## Salmonella Typhimurium 14028s metabolites during growth on mannitol versus glucose

Wild-type Salmonella enterica serovar Typhimurium 14028s was grown in culture supplied with either 4 g/L mannitol or 4 g/L glucose, and polar metabolites were measured by HILIC LC–MS in negative mode. Salmonella imports mannitol through a dedicated phosphotransferase system (MtlA), which delivers it into the cell as mannitol 1-phosphate. Mannitol 1-phosphate dehydrogenase (MtlD) then converts this to fructose 6-phosphate, which enters glycolysis. Mammalian cells cannot use mannitol, which is why this sugar alcohol was chosen for labelling bacteria inside host cells.

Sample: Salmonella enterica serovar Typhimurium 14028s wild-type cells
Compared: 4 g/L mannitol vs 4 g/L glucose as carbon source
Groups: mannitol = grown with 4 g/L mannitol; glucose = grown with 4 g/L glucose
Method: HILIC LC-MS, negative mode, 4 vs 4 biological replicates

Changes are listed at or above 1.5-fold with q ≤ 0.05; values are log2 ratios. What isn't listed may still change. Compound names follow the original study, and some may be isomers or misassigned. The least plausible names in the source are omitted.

Of 63 compounds tested, 4 were higher and 1 lower in “mannitol” than in “glucose”.

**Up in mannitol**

| name | log2 fold change | replicates agreeing |
| --- | --- | --- |
| Mannitol | +5.5 | 4/4 |
| Mannitol 1-phosphate | +1.8 | 4/4 |
| Dihydroxyacetone phosphate | +1.2 | 4/4 |
| Fructose 6-phosphate | +0.7 | 4/4 |

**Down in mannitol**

| metabolite | log2 fold change | replicates agreeing |
| --- | --- | --- |
| Glucose | -3.5 | 4/4 |

The changes follow the mannitol uptake route: mannitol and mannitol 1-phosphate are higher with mannitol, as are fructose 6-phosphate and the downstream glycolytic intermediate dihydroxyacetone phosphate, while glucose is lower. Some of the mannitol and glucose signal may come from medium carried over with the cells rather than from the cytoplasm.